Title: 1,2,3-Benzenetriol sulfate

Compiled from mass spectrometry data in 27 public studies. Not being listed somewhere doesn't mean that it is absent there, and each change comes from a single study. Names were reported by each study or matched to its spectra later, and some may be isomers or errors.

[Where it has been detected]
blood plasma (Homo sapiens) [10 studies]
blood serum (Homo sapiens) [5 studies]
blood serum (Mus musculus) [4 studies]
urine (Homo sapiens) [3 studies]
milk (Bos taurus) [1 study]
saliva (Homo sapiens) [1 study]
breast milk (Homo sapiens) [1 study]
skin (Homo sapiens) [1 study]
patient-derived xenograft tumor (Homo sapiens with Mus musculus) [1 study]
gastrocnemius muscle (Mus musculus) [1 study]
placenta (Mus musculus) [1 study]
liver (Mus musculus) [1 study]

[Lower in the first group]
Charles River (hyperparasitemia-susceptible) vs Jackson (resistant) vendor mice — blood serum of 7-week-old female C57BL/6 mice — 4x (n=6)
Envigo (hyperparasitemia-susceptible) vs Jackson (resistant) vendor mice — blood serum of 7-week-old female C57BL/6 mice — 19x (n=6)
ultra-processed diet vs unprocessed diet (2 weeks each, crossover) — urine (spot and 24-h) of adults in an inpatient feeding trial — 2.4x (n=20)